**Small molecules in cell-free unstimulated saliva of young children with and without early childhood caries [1-144 of 288]**

Children aged six or younger attending a paediatric dental clinic gave about 5 mL of unstimulated whole saliva early in the morning, without brushing their teeth the evening before or that morning. The saliva was centrifuged to remove cells and microbes, and the cell-free supernatant was profiled by untargeted reverse-phase liquid chromatography–mass spectrometry. Early childhood caries is tooth decay in the primary teeth, and this list pools children with the disease and caries-free children.

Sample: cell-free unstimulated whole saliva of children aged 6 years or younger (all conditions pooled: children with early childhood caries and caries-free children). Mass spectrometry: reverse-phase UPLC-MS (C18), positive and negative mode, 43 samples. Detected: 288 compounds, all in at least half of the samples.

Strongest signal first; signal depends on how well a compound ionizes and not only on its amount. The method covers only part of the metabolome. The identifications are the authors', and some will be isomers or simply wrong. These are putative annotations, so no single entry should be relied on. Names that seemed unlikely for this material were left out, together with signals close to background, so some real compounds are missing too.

{"rank": 1, "metabolite": "Urea"}
{"rank": 2, "metabolite": "Betaine"}
{"rank": 3, "metabolite": "Phosphate"}
{"rank": 4, "metabolite": "2-Piperidone"}
{"rank": 5, "metabolite": "Uric acid"}
{"rank": 6, "metabolite": "Proline"}
{"rank": 7, "metabolite": "Phenylalanine"}
{"rank": 8, "metabolite": "Tyrosine"}
{"rank": 9, "metabolite": "Palmitic acid"}
{"rank": 10, "metabolite": "Stearic acid"}
{"rank": 11, "metabolite": "Choline"}
{"rank": 12, "metabolite": "N-Acetylneuraminic acid"}
{"rank": 13, "metabolite": "Leucine"}
{"rank": 14, "metabolite": "Propionic acid"}
{"rank": 15, "metabolite": "Creatine"}
{"rank": 16, "metabolite": "Gly-Pro"}
{"rank": 17, "metabolite": "Urocanic acid"}
{"rank": 18, "metabolite": "Putrescine"}
{"rank": 19, "metabolite": "Arginine"}
{"rank": 20, "metabolite": "Isoleucine"}
{"rank": 21, "metabolite": "2-Hydroxyisocaproic acid"}
{"rank": 22, "metabolite": "Acetylcholine"}
{"rank": 23, "metabolite": "Lysine"}
{"rank": 24, "metabolite": "Lactic acid"}
{"rank": 25, "metabolite": "Myristic acid"}
{"rank": 26, "metabolite": "Alanine"}
{"rank": 27, "metabolite": "Glutamic acid"}
{"rank": 28, "metabolite": "Phenyllactic acid"}
{"rank": 29, "metabolite": "Taurine"}
{"rank": 30, "metabolite": "Stachydrine"}
{"rank": 31, "metabolite": "Adenine"}
{"rank": 32, "metabolite": "Succinic acid"}
{"rank": 33, "metabolite": "CAR 2:0"}
{"rank": 34, "metabolite": "N-Acetylputrescine"}
{"rank": 35, "metabolite": "Ornithine"}
{"rank": 36, "metabolite": "Hydrocinnamic acid"}
{"rank": 37, "metabolite": "Carnitine"}
{"rank": 38, "metabolite": "2-Hydroxy-3-methylbutyric acid"}
{"rank": 39, "metabolite": "Gly-Tyr"}
{"rank": 40, "metabolite": "Citric acid"}
{"rank": 41, "metabolite": "2-Hydroxyglutaric acid"}
{"rank": 42, "metabolite": "Ketoleucine"}
{"rank": 43, "metabolite": "Spermidine"}
{"rank": 44, "metabolite": "Hydroxyphenyllactic acid"}
{"rank": 45, "metabolite": "Aspartic acid"}
{"rank": 46, "metabolite": "Thr-Phe"}
{"rank": 47, "metabolite": "Azelaic acid"}
{"rank": 48, "metabolite": "Tryptophan"}
{"rank": 49, "metabolite": "Glycine"}
{"rank": 50, "metabolite": "Citrulline"}
{"rank": 51, "metabolite": "Glutamine"}
{"rank": 52, "metabolite": "Hypoxanthine"}
{"rank": 53, "metabolite": "Picolinic acid"}
{"rank": 54, "metabolite": "2-Hydroxybutyric acid"}
{"rank": 55, "metabolite": "Acisoga"}
{"rank": 56, "metabolite": "Oleic acid"}
{"rank": 57, "metabolite": "Leu-Ile"}
{"rank": 58, "metabolite": "Nonanoic acid"}
{"rank": 59, "metabolite": "3-Methyl-2-oxovaleric acid"}
{"rank": 60, "metabolite": "Pyruvic acid"}
{"rank": 61, "metabolite": "Trigonelline"}
{"rank": 62, "metabolite": "Fructose"}
{"rank": 63, "metabolite": "Tyr-Ile"}
{"rank": 64, "metabolite": "Threonine"}
{"rank": 65, "metabolite": "Methionine"}
{"rank": 66, "metabolite": "3-Methyl-2-oxobutanoic acid"}
{"rank": 67, "metabolite": "Linoleic acid"}
{"rank": 68, "metabolite": "Guanine"}
{"rank": 69, "metabolite": "Cytosine"}
{"rank": 70, "metabolite": "N-Acetylthreonine"}
{"rank": 71, "metabolite": "Lauric acid"}
{"rank": 72, "metabolite": "Theobromine"}
{"rank": 73, "metabolite": "3-Hydroxybutyric acid"}
{"rank": 74, "metabolite": "Dihydrouracil"}
{"rank": 75, "metabolite": "Leu-Val"}
{"rank": 76, "metabolite": "N,N,N-Trimethyl-5-aminovaleric acid"}
{"rank": 77, "metabolite": "Pro-Ile"}
{"rank": 78, "metabolite": "Phe-Leu"}
{"rank": 79, "metabolite": "N-Acetylglucosamine"}
{"rank": 80, "metabolite": "Phosphocholine"}
{"rank": 81, "metabolite": "Suberic acid"}
{"rank": 82, "metabolite": "N-Acetylaspartic acid"}
{"rank": 83, "metabolite": "Glucose 6-phosphate or Fructose 6-phosphate"}
{"rank": 84, "metabolite": "Ala-Ala"}
{"rank": 85, "metabolite": "Glycerol 3-phosphate"}
{"rank": 86, "metabolite": "Pentadecanoic acid"}
{"rank": 87, "metabolite": "CAR 3:0"}
{"rank": 88, "metabolite": "Malic acid"}
{"rank": 89, "metabolite": "Leu-Tyr"}
{"rank": 90, "metabolite": "Histidine"}
{"rank": 91, "metabolite": "gamma-Glu-Glu"}
{"rank": 92, "metabolite": "Phe-Gly"}
{"rank": 93, "metabolite": "Palmitoleic acid"}
{"rank": 94, "metabolite": "Histamine"}
{"rank": 95, "metabolite": "Threonic acid"}
{"rank": 96, "metabolite": "Phenol sulfate"}
{"rank": 97, "metabolite": "Succinylglycine"}
{"rank": 98, "metabolite": "Methylmalonylglycine"}
{"rank": 99, "metabolite": "Propionylglycine"}
{"rank": 100, "metabolite": "Capric acid"}
{"rank": 101, "metabolite": "Cyclo(Pro-Val)"}
{"rank": 102, "metabolite": "Glutaric acid"}
{"rank": 103, "metabolite": "Sebacic acid"}
{"rank": 104, "metabolite": "Arachidic acid"}
{"rank": 105, "metabolite": "Carbamoylaspartic acid"}
{"rank": 106, "metabolite": "N-Acetylornithine"}
{"rank": 107, "metabolite": "Phosphoethanolamine"}
{"rank": 108, "metabolite": "Phe-Tyr"}
{"rank": 109, "metabolite": "Salicylic acid"}
{"rank": 110, "metabolite": "CAR 5:0"}
{"rank": 111, "metabolite": "Thymine"}
{"rank": 112, "metabolite": "Phenylacetic acid"}
{"rank": 113, "metabolite": "Paraxanthine"}
{"rank": 114, "metabolite": "gamma-Glu-Met"}
{"rank": 115, "metabolite": "CAR 4:0"}
{"rank": 116, "metabolite": "Ser-Leu"}
{"rank": 117, "metabolite": "Gluconic acid"}
{"rank": 118, "metabolite": "2-Hydroxypalmitic acid"}
{"rank": 119, "metabolite": "Caprylic acid"}
{"rank": 120, "metabolite": "3-Hydroxyisovaleric acid"}
{"rank": 121, "metabolite": "Leu-Ala"}
{"rank": 122, "metabolite": "Undecanedioic acid"}
{"rank": 123, "metabolite": "Caffeine"}
{"rank": 124, "metabolite": "Dodecanedioic acid"}
{"rank": 125, "metabolite": "Gly-Phe"}
{"rank": 126, "metabolite": "N-Acetylproline"}
{"rank": 127, "metabolite": "N-Acetylasparagine"}
{"rank": 128, "metabolite": "N6-Acetyllysine"}
{"rank": 129, "metabolite": "Glutarylglycine"}
{"rank": 130, "metabolite": "Cytidine"}
{"rank": 131, "metabolite": "N-Acetylarginine"}
{"rank": 132, "metabolite": "Phe-Phe"}
{"rank": 133, "metabolite": "3-Hydroxyanthranilic acid"}
{"rank": 134, "metabolite": "3-Hydroxyhexanoic acid"}
{"rank": 135, "metabolite": "Heptadecanoic acid"}
{"rank": 136, "metabolite": "Cyclo(Leu-Pro)"}
{"rank": 137, "metabolite": "Ile-Ala"}
{"rank": 138, "metabolite": "Ribose 5-phosphate"}
{"rank": 139, "metabolite": "Phenylpyruvic acid"}
{"rank": 140, "metabolite": "Isovalerylglycine"}
{"rank": 141, "metabolite": "Hexanoylglycine"}
{"rank": 142, "metabolite": "Phe-Ile"}
{"rank": 143, "metabolite": "Uridine"}
{"rank": 144, "metabolite": "Indole-3-acetic acid"}

Urea, phosphate and uric acid, the classic small solutes of saliva, rank near the top alongside free amino acids such as proline, phenylalanine and tyrosine, and sialic acid from salivary mucins. Many lower rows are products of oral microbial metabolism, including putrescine, phenyllactic acid, 2-hydroxyisocaproic acid and numerous short dipeptides. Dietary compounds such as caffeine, theobromine and sweeteners also appear, so part of the profile reflects recent food and drink.